# Frass metabolites of Manduca sexta larvae fed HQT-silenced versus wild-type Nicotiana attenuata

Caterpillars of Manduca sexta were fed leaves of Nicotiana attenuata plants in which hydroxycinnamoyl-CoA:quinate hydroxycinnamoyl transferase (HQT) had been silenced by RNAi, or leaves of wild-type plants. HQT makes chlorogenic acid, a caffeic acid ester of quinic acid that defends plants against herbivores and UV light. The frass of both groups was profiled by LC-MS to follow how the dietary difference carries through digestion.

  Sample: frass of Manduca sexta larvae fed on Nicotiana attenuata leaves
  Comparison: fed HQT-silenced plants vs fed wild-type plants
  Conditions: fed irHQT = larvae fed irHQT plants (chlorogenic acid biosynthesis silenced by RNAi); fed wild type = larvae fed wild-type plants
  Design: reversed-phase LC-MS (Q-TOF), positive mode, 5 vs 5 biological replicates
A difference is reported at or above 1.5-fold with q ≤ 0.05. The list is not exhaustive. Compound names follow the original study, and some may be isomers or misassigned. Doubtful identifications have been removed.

Of 6 compounds compared, none was higher and 1 lower in “fed irHQT” than in “fed wild type”.

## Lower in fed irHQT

| Metabolite | Fold | Same direction in | q |
| --- | --- | --- | --- |
| Chlorogenic acid | 7.5-fold | 5/5 | 0.03 |

Chlorogenic acid is lower in the frass of larvae fed HQT-silenced plants, in line with reduced chlorogenic acid in the leaves they ate.